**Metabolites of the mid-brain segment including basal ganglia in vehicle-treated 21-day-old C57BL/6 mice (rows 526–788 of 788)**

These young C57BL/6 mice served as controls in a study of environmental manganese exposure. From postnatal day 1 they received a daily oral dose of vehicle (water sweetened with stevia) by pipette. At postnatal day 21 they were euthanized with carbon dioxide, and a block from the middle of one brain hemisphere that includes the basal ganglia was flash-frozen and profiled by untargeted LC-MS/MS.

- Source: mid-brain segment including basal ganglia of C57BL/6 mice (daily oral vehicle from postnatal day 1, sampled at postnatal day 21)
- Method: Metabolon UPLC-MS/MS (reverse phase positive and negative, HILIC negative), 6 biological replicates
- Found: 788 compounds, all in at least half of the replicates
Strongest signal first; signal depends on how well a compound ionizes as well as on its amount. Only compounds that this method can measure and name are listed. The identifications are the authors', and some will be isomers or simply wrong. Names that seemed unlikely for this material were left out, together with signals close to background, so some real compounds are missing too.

| rank | name | found in |
| --- | --- | --- |
| 526 | S-Methylglutathione | 6/6 |
| 527 | Lanthionine | 6/6 |
| 528 | Anandamide | 6/6 |
| 529 | UMP | 6/6 |
| 530 | Cer 40:2;O2 (tentative) | 5/6 |
| 531 | Glucuronic acid | 6/6 |
| 532 | LPC 18:0 (tentative) | 6/6 |
| 533 | Pro-Hyp | 6/6 |
| 534 | gamma-Glu-Ala | 6/6 |
| 535 | N-Stearoylserine (tentative) | 6/6 |
| 536 | PC 15:0_20:4 (tentative) | 6/6 |
| 537 | 3-Amino-2-piperidone | 6/6 |
| 538 | MG 22:6 (tentative) | 5/6 |
| 539 | LPC 20:0 | 6/6 |
| 540 | Nicotinamide riboside | 6/6 |
| 541 | FA 14:2 (tentative) | 6/6 |
| 542 | CAR 20:3 (tentative) | 6/6 |
| 543 | Azelaic acid | 6/6 |
| 544 | Adenosine 2'-phosphate | 6/6 |
| 545 | PI 16:0_18:1 (tentative) | 6/6 |
| 546 | 2-Hydroxyeicosanoic acid (tentative) | 6/6 |
| 547 | Corticosterone | 6/6 |
| 548 | CAR 6:0;OH | 6/6 |
| 549 | NAD+ | 6/6 |
| 550 | Oxindolylalanine | 6/6 |
| 551 | SM 38:2;O2 (tentative) | 6/6 |
| 552 | gamma-Glu-Val | 6/6 |
| 553 | LPE 20:1 (tentative) | 6/6 |
| 554 | 13-HODE or 9-HODE | 6/6 |
| 555 | Gly-Val | 6/6 |
| 556 | Acetylglycine | 6/6 |
| 557 | N-Acetylglucosamine 6-phosphate | 6/6 |
| 558 | Adenylosuccinic acid | 6/6 |
| 559 | LPC 22:0 | 6/6 |
| 560 | Glu-Glu | 6/6 |
| 561 | CAR 20:2 (tentative) | 6/6 |
| 562 | 6-Phosphogluconic acid | 6/6 |
| 563 | Methyl glucopyranoside | 6/6 |
| 564 | LPG 18:0 (tentative) | 6/6 |
| 565 | LacCer 18:1;O2/18:0 (tentative) | 6/6 |
| 566 | gamma-Glu-Lys | 6/6 |
| 567 | N-Acetylphenylalanine | 6/6 |
| 568 | Cer 18:2;O2/16:0 (tentative) | 6/6 |
| 569 | 5-Hydroxylysine | 6/6 |
| 570 | LPG 18:2 (tentative) | 6/6 |
| 571 | PC P-16:0/20:4 (tentative) | 6/6 |
| 572 | Palmitoleoyl ethanolamide (tentative) | 6/6 |
| 573 | Mannonic acid (tentative) | 6/6 |
| 574 | LPE 18:2 (tentative) | 6/6 |
| 575 | Dihydrouridine | 6/6 |
| 576 | CAR 15:0 (tentative) | 6/6 |
| 577 | Arabitol or Xylitol | 6/6 |
| 578 | 4-Pyridoxic acid | 6/6 |
| 579 | Isocitric acid | 6/6 |
| 580 | PC P-16:0/16:1 (tentative) | 6/6 |
| 581 | Prostaglandin E2 | 6/6 |
| 582 | 3-Hydroxydodecanoic acid | 6/6 |
| 583 | N-Acetylputrescine | 6/6 |
| 584 | Dihydrobiopterin | 6/6 |
| 585 | Coenzyme A | 6/6 |
| 586 | SHexCer 18:1;O2/24:1 | 6/6 |
| 587 | Ile-Gly | 6/6 |
| 588 | LPS 16:0 (tentative) | 6/6 |
| 589 | N-Oleoyl serine | 6/6 |
| 590 | 3-Hydroxyhexanoic acid | 6/6 |
| 591 | Ribitol | 6/6 |
| 592 | FMN | 6/6 |
| 593 | N-Lactoyl isoleucine | 6/6 |
| 594 | CAR 14:1 (tentative) | 6/6 |
| 595 | CAR 22:1 (tentative) | 6/6 |
| 596 | Riboflavin | 6/6 |
| 597 | N-Acetylmethionine sulfoxide | 6/6 |
| 598 | LPE 20:3 (tentative) | 6/6 |
| 599 | N-Acetylglucosamine 1-phosphate | 6/6 |
| 600 | Ophthalmic acid | 6/6 |
| 601 | Tyr-Gly | 6/6 |
| 602 | Indoxyl sulfate | 6/6 |
| 603 | SM 18:1;O2/16:0;O (tentative) | 6/6 |
| 604 | O-Sulfotyrosine | 6/6 |
| 605 | Phosphocreatine | 6/6 |
| 606 | gamma-Glu-Trp | 6/6 |
| 607 | Indolelactic acid | 6/6 |
| 608 | Phe-Gly | 6/6 |
| 609 | gamma-Tocopherol or beta-Tocopherol | 6/6 |
| 610 | Pi-Methylimidazoleacetic acid | 6/6 |
| 611 | Cysteinylglycine disulfide | 6/6 |
| 612 | LPE 16:1 (tentative) | 6/6 |
| 613 | 4-Acetamidobutanoic acid | 3/6 |
| 614 | N-Lactoyltyrosine | 6/6 |
| 615 | SM 39:1;O2 (tentative) | 6/6 |
| 616 | 3-Methylglutaconic acid | 6/6 |
| 617 | 1-Ribosylimidazoleacetic acid (tentative) | 6/6 |
| 618 | Retinol | 6/6 |
| 619 | 3,4-Dihydroxybutyric acid | 6/6 |
| 620 | Cer 35:1;O2 (tentative) | 6/6 |
| 621 | 4-HDoHE | 6/6 |
| 622 | PC P-18:0/22:6 (tentative) | 6/6 |
| 623 | epsilon-(gamma-Glutamyl)lysine | 6/6 |
| 624 | Methylguanidine | 6/6 |
| 625 | LPE 17:0 (tentative) | 6/6 |
| 626 | N6-Methyladenosine | 6/6 |
| 627 | Imidazoleacetic acid | 6/6 |
| 628 | 2-Hydroxydecanoic acid | 6/6 |
| 629 | Leu-Ala | 4/6 |
| 630 | Phenol sulfate | 6/6 |
| 631 | Erythritol | 6/6 |
| 632 | Butyric acid or Isobutyric acid | 6/6 |
| 633 | Histamine | 6/6 |
| 634 | Homovanillic acid | 6/6 |
| 635 | N-Carbamoylglutamic acid | 6/6 |
| 636 | 3-Hydroxyoctanoic acid | 6/6 |
| 637 | 2'-O-Methylcytidine | 6/6 |
| 638 | Formiminoglutamic acid | 6/6 |
| 639 | 2-Hydroxyoctanoic acid | 6/6 |
| 640 | N-Acetylhistidine | 6/6 |
| 641 | LPC 22:1 (tentative) | 6/6 |
| 642 | Cholest-4-en-3-one | 6/6 |
| 643 | PC O-18:1/18:2 (tentative) | 6/6 |
| 644 | Uric acid | 6/6 |
| 645 | Biliverdin | 6/6 |
| 646 | N2-Acetyllysine | 6/6 |
| 647 | Tiglylcarnitine | 6/6 |
| 648 | LPC O-16:0 | 6/6 |
| 649 | LPC P-16:0 (tentative) | 6/6 |
| 650 | N-Acetylleucine | 6/6 |
| 651 | LPC 14:0 (tentative) | 6/6 |
| 652 | CAR 8:0;OH | 5/6 |
| 653 | Pyridoxal 5'-phosphate | 6/6 |
| 654 | PI 18:0_20:3 (tentative) | 5/6 |
| 655 | Phenylacetylglutamic acid | 6/6 |
| 656 | Catechol sulfate | 6/6 |
| 657 | Val-Gln | 6/6 |
| 658 | Ribulose 5-phosphate or Xylulose 5-phosphate | 5/6 |
| 659 | gamma-Glu-Ile (tentative) | 6/6 |
| 660 | 3-Methoxytyrosine | 5/6 |
| 661 | Phytosphingosine | 6/6 |
| 662 | PG 18:0_18:1 | 6/6 |
| 663 | LPC O-18:1 (tentative) | 6/6 |
| 664 | LPC 15:0 (tentative) | 6/6 |
| 665 | Indole-3-carboxaldehyde | 6/6 |
| 666 | Val-Gly | 6/6 |
| 667 | 1-Methyl-5-imidazolelactic acid | 6/6 |
| 668 | N-Palmitoleoyltaurine (tentative) | 6/6 |
| 669 | LPC 24:1 (tentative) | 6/6 |
| 670 | N1-Methyl-2-pyridone-5-carboxamide | 6/6 |
| 671 | 3-Methylglutarylcarnitine | 6/6 |
| 672 | N-Acetylvaline | 6/6 |
| 673 | Deoxyinosine | 6/6 |
| 674 | Tauroursodeoxycholic acid | 6/6 |
| 675 | Palmitoylcholine | 6/6 |
| 676 | gamma-Glu-Tyr | 6/6 |
| 677 | Cystine | 5/6 |
| 678 | N6-Acetyllysine | 6/6 |
| 679 | SM 33:1;O2 (tentative) | 6/6 |
| 680 | Dihydrouracil | 6/6 |
| 681 | Sebacic acid | 6/6 |
| 682 | N-Acetyltyrosine | 6/6 |
| 683 | Suberic acid | 6/6 |
| 684 | PE O-18:0 (tentative) | 6/6 |
| 685 | Arachidonoyl-CoA | 6/6 |
| 686 | N2,N2-Dimethylguanosine | 6/6 |
| 687 | Cer 18:0;O2/16:0 | 6/6 |
| 688 | 2-Hydroxy-3-methylpentanoic acid | 5/6 |
| 689 | Hexadecanedioic acid | 6/6 |
| 690 | 3'-AMP | 6/6 |
| 691 | CAR 10:0 | 6/6 |
| 692 | 6-Oxopiperidine-2-carboxylic acid | 6/6 |
| 693 | MG 20:3 (tentative) | 5/6 |
| 694 | N-Acetylcarnosine | 6/6 |
| 695 | N-Acetylisoleucine | 6/6 |
| 696 | CAR 22:5 (tentative) | 6/6 |
| 697 | AICAR | 6/6 |
| 698 | Val-Leu | 5/6 |
| 699 | CAR 22:0 (tentative) | 6/6 |
| 700 | PC P-18:0/18:2 (tentative) | 5/6 |
| 701 | CAR 24:1 (tentative) | 6/6 |
| 702 | Glycolic acid | 6/6 |
| 703 | GDP-fucose | 6/6 |
| 704 | CAR 6:0 | 5/6 |
| 705 | 5-Methyluridine | 6/6 |
| 706 | Taurochenodeoxycholic acid | 4/6 |
| 707 | N-Myristoyltaurine (tentative) | 6/6 |
| 708 | LPE O-16:0 (tentative) | 6/6 |
| 709 | N-Acetyl-1-methylhistidine (tentative) | 6/6 |
| 710 | 5-Methylcytidine | 6/6 |
| 711 | 3-Hydroxyhexanoylcarnitine | 6/6 |
| 712 | CAR 10:0;OH | 6/6 |
| 713 | PC P-18:1/22:6 (tentative) | 5/6 |
| 714 | LPC O-18:0 (tentative) | 6/6 |
| 715 | Dimethylmalonic acid | 6/6 |
| 716 | N6-Carbamoylthreonyladenosine | 6/6 |
| 717 | Pimelic acid | 5/6 |
| 718 | Galactose 1-phosphate | 4/6 |
| 719 | 2-Aminooctanoic acid | 6/6 |
| 720 | 3'-Dephospho-acetyl-CoA | 6/6 |
| 721 | 1-Methylinosine | 6/6 |
| 722 | Cholesterol sulfate | 6/6 |
| 723 | N-Glycolylneuraminic acid | 6/6 |
| 724 | Phenylacetylglycine | 6/6 |
| 725 | NMN | 6/6 |
| 726 | Phe-Ala | 6/6 |
| 727 | ADP | 3/6 |
| 728 | Dimethyl sulfone | 5/6 |
| 729 | Sphinganine 1-phosphate | 6/6 |
| 730 | Deoxycholic acid | 6/6 |
| 731 | S-(1,2-Dicarboxyethyl)glutathione | 5/6 |
| 732 | CAR 12:1 | 6/6 |
| 733 | LPC P-18:0 (tentative) | 6/6 |
| 734 | 5-Methylthioribose (tentative) | 5/6 |
| 735 | Cysteinesulfinic acid | 6/6 |
| 736 | Deoxyguanosine | 6/6 |
| 737 | Thymine | 6/6 |
| 738 | ADP-ribose | 6/6 |
| 739 | Methionine sulfone | 5/6 |
| 740 | 3-(3-Hydroxyphenyl)propionic acid sulfate | 6/6 |
| 741 | LPC 19:0 | 6/6 |
| 742 | LPI 20:1 (tentative) | 6/6 |
| 743 | CAR 18:3 (tentative) | 6/6 |
| 744 | dCMP | 6/6 |
| 745 | p-Cresol sulfate | 5/6 |
| 746 | 7-Methylguanine | 6/6 |
| 747 | DG 18:2_22:6 (tentative) | 5/6 |
| 748 | CAR 24:0 (tentative) | 6/6 |
| 749 | Cysteinylglycine disulfide (tentative) | 4/6 |
| 750 | cAMP | 5/6 |
| 751 | Adenylyl-(3'-5')-uridine | 6/6 |
| 752 | 4-Hydroxyphenylpyruvic acid | 5/6 |
| 753 | 2,3-Dihydroxyisovaleric acid | 4/6 |
| 754 | Arachidoyl ethanolamide (tentative) | 6/6 |
| 755 | Oleoyl-CoA | 6/6 |
| 756 | 7alpha-Hydroxy-3-oxo-4-cholestenoic acid | 6/6 |
| 757 | S1P | 6/6 |
| 758 | N-Acetyltryptophan | 6/6 |
| 759 | 5-Methyltetrahydrofolic acid | 6/6 |
| 760 | Deoxyadenosine | 6/6 |
| 761 | Phenyllactic acid | 4/6 |
| 762 | Taurodeoxycholic acid | 4/6 |
| 763 | Equol sulfate | 6/6 |
| 764 | SM 18:2;O2/18:1 (tentative) | 5/6 |
| 765 | LPC P-18:1 (tentative) | 6/6 |
| 766 | 3-(3-Amino-3-carboxypropyl)uridine (tentative) | 6/6 |
| 767 | 7-Hydroxycholesterol | 3/6 |
| 768 | Thiamine pyrophosphate | 4/6 |
| 769 | 2-Hydroxydecanedioic acid | 4/6 |
| 770 | Xanthurenic acid | 6/6 |
| 771 | Bilirubin | 4/6 |
| 772 | Acetyl-CoA | 5/6 |
| 773 | Palmitoyl-CoA | 5/6 |
| 774 | Adenylyladenosine (tentative) | 6/6 |
| 775 | Hippuric acid | 5/6 |
| 776 | Pyroglutamylvaline | 6/6 |
| 777 | Thr-Phe | 6/6 |
| 778 | Indole-3-acetic acid | 6/6 |
| 779 | N4-Acetylcytidine | 6/6 |
| 780 | Maltose | 3/6 |
| 781 | Adenylyl(3'-5')cytidine | 5/6 |
| 782 | Hexanoylglycine | 3/6 |
| 783 | 2'-O-Methyluridine | 6/6 |
| 784 | Cytidylyluridine (tentative) | 4/6 |
| 785 | Docosahexaenoylcholine | 3/6 |
| 786 | Guanylyl-(3'-5')-uridine | 4/6 |
| 787 | Dihydrothymine | 3/6 |
| 788 | N-Acetylkynurenine | 3/6 |